## Small-molecule profile of wild-type Salmonella Typhimurium cells grown in M9 minimal medium

Wild-type Salmonella enterica serovar Typhimurium was grown in M9 minimal broth at 37 °C to mid-exponential phase. Cells were quenched in cold methanol and pelleted, then extracted in hot ethanol. Extracts were derivatized (methoximation and trimethylsilylation) and measured by targeted GC-MS/MS. This strain served as the parent for a deletion of slyA, a transcriptional regulator that controls many virulence and metabolic genes.

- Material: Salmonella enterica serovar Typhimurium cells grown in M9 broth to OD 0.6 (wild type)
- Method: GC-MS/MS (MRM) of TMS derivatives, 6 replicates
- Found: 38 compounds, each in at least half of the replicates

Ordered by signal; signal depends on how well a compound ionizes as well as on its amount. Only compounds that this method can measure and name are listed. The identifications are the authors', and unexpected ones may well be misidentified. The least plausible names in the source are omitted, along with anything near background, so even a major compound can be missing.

Phosphate; Palmitic acid; Glycerol; Glycine; Lactic acid; Myristic acid; Glycerol 3-phosphate; Palmitoleic acid; Lauric acid; beta-Alanine; Nicotinamide; Alanine; Phosphoethanolamine; Caprylic acid; Capric acid; Ethanolamine; Trehalose; Succinic acid; Putrescine; Uracil; Aspartic acid; Ornithine.
Serine; Valine; Leucine; Uridine; Nicotinic acid; Glutamic acid; Gluconic acid; Isoleucine; Adenine; Adenosine; Fumaric acid; Citric acid; Pyruvic acid; Thymine; Cytosine; Malic acid.

Free fatty acids with 8 to 16 carbons, led by palmitic acid, are prominent together with glycerol, glycerol 3-phosphate, phosphoethanolamine and ethanolamine, which are building blocks of membrane phospholipids. Palmitic acid is also a common background signal in GC-MS. The pellets were not washed, so phosphate, a major ingredient of M9, may partly come from carried-over medium.